Metabolites in healthy peanut (Arachis hypogaea) leaves, positive-ion LC-MS

This profile covers leaves from healthy peanut plants, which served as controls in a study of leaf spot disease and its effect on the metabolism of nearby leaves. Frozen leaf tissue was extracted with methanol/water. The extracts were analysed by untargeted reversed-phase LC-MS in positive ion mode, with annotation against public metabolite databases.

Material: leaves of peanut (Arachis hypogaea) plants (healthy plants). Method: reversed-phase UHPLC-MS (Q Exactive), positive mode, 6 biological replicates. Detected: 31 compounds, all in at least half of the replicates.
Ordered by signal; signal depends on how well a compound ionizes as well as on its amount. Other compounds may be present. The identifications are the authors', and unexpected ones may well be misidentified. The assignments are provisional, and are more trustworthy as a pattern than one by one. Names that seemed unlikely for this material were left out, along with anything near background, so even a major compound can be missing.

- MGDG 18:3_18:3
- Choline
- Trigonelline
- MG 18:3
- 7-epi-Jasmonic acid
- DGDG 16:0_18:3
- 12-Hydroxyjasmonic acid
- Soyasaponin I
- MG 18:2
- Adenine
- LPC 18:2
- Arginine
- 9-OxoODE
- LPC 18:3
- DG 18:0_18:2
- 9-HOTrE
- 9,12,13-TriHOME
- Pantothenic acid
- Pipecolic acid
- LPC 16:0
- Valine
- DG 18:0_18:3
- Ile-Leu
- Nicotinamide
- Ala-Leu
- Uracil
- Ile-Phe
- Arg-Leu
- Ala-Pro
- Asp-Leu
- Asparagine

The chloroplast galactolipid MGDG 18:3_18:3 gives the strongest signal, followed by choline and trigonelline. A related DGDG and monoacylglycerols with 18:3 and 18:2 chains also rank high. Jasmonic acid and 12-hydroxyjasmonic acid are also detected, as is soyasaponin I, a triterpenoid saponin characteristic of legumes.